9,10,18-Trihydroxystearic acid

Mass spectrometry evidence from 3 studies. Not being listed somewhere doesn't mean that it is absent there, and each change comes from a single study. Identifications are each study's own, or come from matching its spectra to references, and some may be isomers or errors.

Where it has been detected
  root (Sorghum bicolor) — 1 study
  cane (Vitis vinifera) — 1 study

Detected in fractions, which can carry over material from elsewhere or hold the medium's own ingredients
  root exudates (Zostera marina) — 1 study